**Roseovarius nubinhibens ISM cells grown on 4-hydroxybenzoate versus pyruvate: positive-mode LC-MS metabolites**

The marine Roseobacter-clade bacterium Roseovarius nubinhibens ISM was cultured in a marine basal medium with a small amount of yeast extract. The main carbon source was either 4-hydroxybenzoate or pyruvate, and cells were harvested in exponential growth for untargeted metabolite profiling. The bacterium degrades 4-hydroxybenzoate via protocatechuate and the β-ketoadipate pathway to succinyl-CoA and acetyl-CoA. Pyruvate feeds central metabolism directly.

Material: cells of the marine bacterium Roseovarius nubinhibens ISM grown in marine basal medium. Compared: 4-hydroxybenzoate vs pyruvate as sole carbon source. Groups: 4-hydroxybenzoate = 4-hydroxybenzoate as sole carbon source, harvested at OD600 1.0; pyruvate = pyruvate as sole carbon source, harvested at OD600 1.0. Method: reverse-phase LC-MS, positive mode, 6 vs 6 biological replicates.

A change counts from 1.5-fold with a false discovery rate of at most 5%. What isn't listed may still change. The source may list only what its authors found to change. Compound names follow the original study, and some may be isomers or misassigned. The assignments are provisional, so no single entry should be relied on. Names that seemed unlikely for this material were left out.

Of 9 compounds tested, 1 was higher and 1 lower in “4-hydroxybenzoate” than in “pyruvate”.

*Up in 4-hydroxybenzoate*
• Adenylosuccinic acid; 2.6-fold, 6/6 agree, q=0.001

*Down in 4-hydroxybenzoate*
• Proline; 3.5-fold, 6/6 agree, q=0.001

Proline is lower in cells grown on 4-hydroxybenzoate, while adenylosuccinate, an intermediate of purine nucleotide synthesis, is higher.